Lipids identified in mouse trigeminal nerve by positive-mode reversed-phase LC-MS

Trigeminal nerves were collected from C57BL/6 dams and their 55-day-old pups. Some of these mice drank water enriched with heavy water (D2O) from mid-gestation, which labels newly synthesized lipids with deuterium. Lipid extracts were analysed by reversed-phase liquid chromatography-mass spectrometry in positive ion mode. The names given were reported for all animals together, with no amounts.

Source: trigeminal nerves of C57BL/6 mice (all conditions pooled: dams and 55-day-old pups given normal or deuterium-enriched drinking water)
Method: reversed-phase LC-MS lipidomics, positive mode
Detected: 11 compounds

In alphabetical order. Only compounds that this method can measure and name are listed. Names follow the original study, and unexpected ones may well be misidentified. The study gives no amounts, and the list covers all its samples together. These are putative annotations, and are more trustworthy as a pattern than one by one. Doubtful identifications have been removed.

HexCer 42:1;O2
HexCer 42:2;O2
PC 32:1
PC 34:1
PC 34:2
PC 36:1
PC 36:4
PC 38:6
PE O-34:2
SM 42:1;O2
SM 42:2;O2

Along with common phosphatidylcholines, the list includes hexosylceramides and sphingomyelins with long total chain lengths (42 carbons). In myelin, hexosylceramide is mainly galactosylceramide, the signature myelin glycolipid. Cholesterol was not detectable under these analysis conditions.